## Leaf metabolites of resistant and susceptible potato cultivars over a Phytophthora infestans infection time course

Two potato (Solanum tuberosum) cultivars were compared: Ziyun No.1, which resists late blight, and Favorita, which is susceptible. Leaves were sampled before, and 48 and 96 hours after, spray inoculation with zoospores of Phytophthora infestans. The resistant cultivar mounts an incompatible interaction that limits the pathogen, while the susceptible one allows it to colonize the leaf. Metabolites were surveyed by untargeted reverse-phase liquid chromatography-mass spectrometry.

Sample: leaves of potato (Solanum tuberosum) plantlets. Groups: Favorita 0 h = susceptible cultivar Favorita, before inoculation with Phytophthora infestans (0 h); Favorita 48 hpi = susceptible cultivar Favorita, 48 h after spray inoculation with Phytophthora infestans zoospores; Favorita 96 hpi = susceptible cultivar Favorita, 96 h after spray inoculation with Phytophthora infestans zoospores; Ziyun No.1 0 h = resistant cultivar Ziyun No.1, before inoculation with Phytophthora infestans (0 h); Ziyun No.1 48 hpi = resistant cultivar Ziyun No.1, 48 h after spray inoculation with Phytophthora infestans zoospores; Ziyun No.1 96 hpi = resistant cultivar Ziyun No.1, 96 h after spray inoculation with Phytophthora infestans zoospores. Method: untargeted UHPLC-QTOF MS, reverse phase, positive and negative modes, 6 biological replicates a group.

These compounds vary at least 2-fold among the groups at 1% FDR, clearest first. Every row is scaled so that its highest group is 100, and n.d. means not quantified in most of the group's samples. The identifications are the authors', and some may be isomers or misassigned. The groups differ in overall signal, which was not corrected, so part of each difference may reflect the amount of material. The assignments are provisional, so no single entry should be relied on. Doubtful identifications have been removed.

| Compound | Favorita 0 h | Favorita 48 hpi | Favorita 96 hpi | Ziyun No.1 0 h | Ziyun No.1 48 hpi | Ziyun No.1 96 hpi |
| --- | --- | --- | --- | --- | --- | --- |
| Indole-3-acetyl-aspartic acid | <1 | <1 | 100 | <1 | <1 | 2 |
| UDP-galactose | 3 | 6 | 1 | 100 | 95 | 56 |
| Xanthosine | 2 | <1 | 100 | 9 | 2 | 33 |
| Proline | 8 | 4 | 100 | 24 | 8 | 10 |
| N-trans-Feruloyloctopamine | 2 | 5 | 100 | <1 | 1 | 9 |
| Abscisic acid | 100 | 56 | 33 | 6 | 7 | 10 |
| Allantoic acid | 23 | 4 | 68 | 54 | 100 | 51 |
| LPC 18:0 | 3 | 5 | 100 | 4 | 6 | 12 |
| Feruloyl hexose | 5 | 5 | 24 | 32 | 54 | 100 |
| LPE 18:0 | 3 | 6 | 100 | 7 | 7 | 16 |
| LPE 16:0 | 8 | 15 | 100 | 18 | 19 | 21 |
| Pipecolic acid | 7 | 8 | 100 | 43 | 30 | 48 |
| LPC 18:3 | 6 | 19 | 100 | 14 | 14 | 26 |
| GDP | 20 | 44 | 5 | 100 | 95 | 24 |
| 3-O-p-Coumaroylquinic acid | 2 | 24 | 20 | 100 | 29 | 52 |
| Inosine | 5 | 7 | 100 | 9 | 4 | 13 |
| Ile-Ile | 100 | 58 | 1 | 33 | 48 | 25 |
| 1-O-p-Coumaroyl-beta-D-glucose | 9 | 15 | 13 | 16 | 100 | 97 |
| MG 18:1 | 10 | 49 | 100 | 11 | 21 | 62 |
| Histidine | 8 | 33 | 100 | 72 | 77 | 68 |
| Glu-Ala | 9 | 21 | 100 | 10 | 11 | 22 |
| Sucrose | 11 | 7 | 71 | 36 | 34 | 100 |
| PC 16:1_18:2 | 3 | 9 | 100 | 11 | 7 | 8 |
| Ile-Leu | 100 | 74 | 5 | 29 | 59 | 41 |
| Galactosylglycerol | 100 | 70 | 13 | 20 | 38 | 30 |
| 9-HOTrE | 54 | 67 | 100 | 19 | 35 | 43 |
| LPE 18:3 | 16 | 33 | 100 | 38 | 31 | 48 |
| Pantothenic acid | 18 | 28 | 100 | 51 | 47 | 52 |
| Asn-Ile | 100 | 64 | 13 | 95 | 79 | 48 |
| Aspartic acid | 47 | 54 | 21 | 100 | 77 | 47 |
| alpha-Solanine | 46 | 50 | 23 | 100 | 63 | 68 |
| Succinic acid | 28 | 17 | 100 | 31 | 28 | 22 |
| MG 16:0 | 17 | 57 | 100 | 14 | 27 | 71 |
| LPC 18:2 | 16 | 29 | 100 | 32 | 23 | 37 |
| Glutathione disulfide | 15 | 26 | 98 | 100 | 80 | 45 |
| Glucose 6-phosphate | 49 | 80 | 24 | 100 | 86 | 75 |
| 2-Isopropylmalic acid | 36 | 69 | 100 | 20 | 43 | 82 |
| Tryptophan | 45 | 52 | 58 | 23 | 100 | 40 |
| Phenylalanine | 64 | 53 | 29 | 100 | 87 | 51 |
| GMP | 30 | 45 | 45 | 52 | 87 | 100 |
| LPC 18:1 | 23 | 41 | 100 | 16 | 21 | 20 |
| Glycerophosphocholine | 28 | 40 | 53 | 100 | 42 | 56 |
| Chlorogenic acid | 19 | 18 | 100 | 31 | 19 | 67 |
| Ala-Leu | 100 | 75 | 31 | 44 | 65 | 42 |
| Asp-Phe | 100 | 86 | 38 | 65 | 65 | 43 |
| Glutamic acid | 30 | 40 | 72 | 84 | 100 | 86 |
| MG 18:3 | 56 | 71 | 66 | 47 | 76 | 100 |

Many compounds peak in Favorita at 96 hours, including several lysophospholipids (LPC 18:0, LPE 18:0, LPE 16:0, LPC 18:3), indole-3-acetyl-aspartic acid, xanthosine, inosine, proline and N-trans-feruloyloctopamine. Hydroxycinnamoyl conjugates such as feruloyl hexose and 1-O-p-coumaroyl-beta-D-glucose are highest in Ziyun No.1 after inoculation. Heavily infected susceptible leaves contain necrotic tissue and pathogen biomass, which shape this profile.